Metabolites in bronchoalveolar lavage fluid from children with community-acquired pneumonia without ARDS (negative ion mode)

Bronchoalveolar lavage fluid was collected from children with community-acquired pneumonia who needed therapeutic bronchoscopy and who did not develop acute respiratory distress syndrome. Small molecules were extracted with acetonitrile–methanol and profiled by untargeted reverse-phase LC-MS/MS in negative ionization mode. Lavage fluid is a diluted sample of the airway and alveolar lining fluid, so it carries metabolites from lung cells, infiltrating immune cells, plasma leakage and airway microbes.

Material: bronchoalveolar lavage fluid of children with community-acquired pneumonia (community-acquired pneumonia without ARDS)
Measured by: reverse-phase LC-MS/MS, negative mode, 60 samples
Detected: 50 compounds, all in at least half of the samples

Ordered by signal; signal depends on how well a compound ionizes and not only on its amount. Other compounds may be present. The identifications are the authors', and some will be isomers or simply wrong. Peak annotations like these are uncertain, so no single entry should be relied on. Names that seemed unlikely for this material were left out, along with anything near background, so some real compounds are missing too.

| Rank | Compound | Detected in |
| --- | --- | --- |
| 1 | Pseudouridine | 59/60 |
| 2 | Phenylalanine | 60/60 |
| 3 | LPE 18:0 | 59/60 |
| 4 | Xanthine | 59/60 |
| 5 | Tyrosine | 59/60 |
| 6 | LPC | 59/60 |
| 7 | Tryptophan | 59/60 |
| 8 | LPE 16:0 | 59/60 |
| 9 | N-Acetylneuraminic acid | 59/60 |
| 10 | Malic acid | 60/60 |
| 11 | Methylmalonic acid | 60/60 |
| 12 | 13-HODE | 59/60 |
| 13 | Gluconic acid | 60/60 |
| 14 | Azelaic acid | 60/60 |
| 15 | Isovalerylglycine | 60/60 |
| 16 | Glutamic acid | 60/60 |
| 17 | Ala-Leu | 50/60 |
| 18 | Glu-Phe | 53/60 |
| 19 | Gly-Leu | 56/60 |
| 20 | Valine | 60/60 |
| 21 | gamma-Glu-Leu | 54/60 |
| 22 | LPC 18:2 | 52/60 |
| 23 | LPC 16:1 | 51/60 |
| 24 | Glu-Leu | 48/60 |
| 25 | Glu-Val | 45/60 |
| 26 | Gly-Val | 57/60 |
| 27 | Riboflavin | 59/60 |
| 28 | Deoxyinosine | 52/60 |
| 29 | gamma-Glu-Ala | 57/60 |
| 30 | 4-Hydroxyphenyllactic acid | 60/60 |
| 31 | p-Cresol sulfate | 59/60 |
| 32 | N-Acetylalanine | 60/60 |
| 33 | Glutamine | 60/60 |
| 34 | Phenol sulfate | 52/60 |
| 35 | Taurine | 60/60 |
| 36 | Ala-Ile | 37/60 |
| 37 | 9,10-DiHOME | 44/60 |
| 38 | gamma-Glu-Glu | 56/60 |
| 39 | N-Acetylleucine | 60/60 |
| 40 | LPE 22:6 | 52/60 |
| 41 | Xanthosine | 53/60 |
| 42 | gamma-Glu-Tyr | 44/60 |
| 43 | Aspartic acid | 58/60 |
| 44 | N-Acetyltyrosine | 52/60 |
| 45 | Histidine | 40/60 |
| 46 | Indoxyl sulfate | 56/60 |
| 47 | N-Acetyltryptophan | 43/60 |
| 48 | N-Acetylglutamic acid | 57/60 |
| 49 | N-Lactoyl-phenylalanine | 47/60 |
| 50 | Ascorbic acid | 53/60 |

Pseudouridine, a modified nucleoside released when RNA is turned over, ranks well ahead of everything else. Aromatic amino acids, lysophospholipids such as LPE 18:0 and LPE 16:0, and many short dipeptides and gamma-glutamyl peptides follow, alongside the oxidized linoleic acid products 13-HODE and 9,10-DiHOME. p-Cresol sulfate, phenol sulfate and indoxyl sulfate are host conjugates of compounds made by gut bacteria, and they most likely reach the airway from the blood.